## Cirsimaritin

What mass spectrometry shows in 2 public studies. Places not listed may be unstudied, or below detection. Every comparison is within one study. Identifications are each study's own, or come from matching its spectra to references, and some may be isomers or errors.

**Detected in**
- stem (Mentha canadensis): 1 study
- flower (Vitex negundo): 1 study
- stem (Vitex negundo): 1 study
- leaf (Vitex negundo): 1 study

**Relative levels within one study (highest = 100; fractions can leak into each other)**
- Vitex negundo: flower 100, leaf 36, stem 9

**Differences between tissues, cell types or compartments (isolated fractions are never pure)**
- Vitex negundo; flower vs stem: 11× higher (n=3)
- Vitex negundo; flower vs leaf: 2.7× higher (n=3)
- Vitex negundo; stem vs leaf: 4.5× lower (n=3)